## Metabolites in enthesis interstitial fluid of sham-operated wild-type mice (negative-ion LC-MS)

The enthesis is where a tendon or ligament attaches to bone. It was dissected from sham-operated wild-type mice, and the fluid between its cells was spun out through a strainer at low speed. The fluid was then profiled by untargeted reverse-phase LC-MS in negative ion mode.

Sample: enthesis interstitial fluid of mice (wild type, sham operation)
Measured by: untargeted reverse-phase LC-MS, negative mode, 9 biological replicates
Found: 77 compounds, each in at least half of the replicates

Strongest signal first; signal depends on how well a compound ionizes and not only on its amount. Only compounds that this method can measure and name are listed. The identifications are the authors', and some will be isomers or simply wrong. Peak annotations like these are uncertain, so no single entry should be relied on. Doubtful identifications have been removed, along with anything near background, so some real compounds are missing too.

1. Palmitic acid
2. Thymidine
3. N-Acetylalanine
4. Creatinine
5. AMP
6. 3-Hydroxyisovaleric acid
7. Taurine
8. 12,13-DiHOME
9. Lauric acid
10. IMP
11. Citric acid
12. Methylmalonic acid
13. Tryptophan
14. gamma-Linolenic acid
15. Succinic acid
16. 3-Hydroxybutyric acid
17. Tyrosine
18. ADP
19. 3-Methyl-2-oxovaleric acid
20. Methionine
21. Pyruvic acid
22. Indole-3-carboxaldehyde
23. 3-Phosphoglyceric acid
24. FA 16:1
25. Myristic acid
26. PS 18:0_20:4
27. Azelaic acid
28. Glutaric acid
29. Threonine
30. LPC 16:0
31. Itaconic acid
32. Lysine
33. 13-HODE
34. Glutathione
35. FA 18:2
36. Leu-Val
37. Anserine
38. Pantothenic acid
39. Inosine
40. Ketoleucine
41. 2-Hydroxyisocaproic acid
42. Pentadecanoic acid
43. Hippuric acid
44. Hydroxyisocaproic acid
45. Sarcosine
46. N-Acetylneuraminic acid
47. Proline
48. Malic acid
49. 3-Hydroxyoctanoic acid
50. Serine
51. Cholic acid
52. N-Acetylthreonine
53. Phenylacetylglycine
54. GMP
55. 3-Hydroxydodecanoic acid
56. PC 16:0_18:2
57. Uridine
58. 3-Hydroxydecanoic acid
59. Phosphate
60. UMP
61. Isocitric acid
62. LPC 15:0
63. Glutamic acid
64. Riboflavin
65. FA 18:1
66. Ala-Phe
67. MG 18:1
68. FA 20:4
69. LPE 18:2
70. LPE 16:0
71. LPC 14:0
72. LPE 18:1
73. Adrenic acid
74. FA 20:2
75. LPC 18:2
76. PI 16:0_18:1
77. UDP-N-acetylgalactosamine

Free fatty acids (palmitic and lauric acid), thymidine, N-acetylalanine, creatinine and taurine give the strongest signals. Circulating host–microbial co-metabolites such as hippuric acid and phenylacetylglycine also appear, consistent with a fluid in exchange with blood plasma. Negative-mode intensity depends strongly on how well each compound ionizes, so ranks are not concentrations.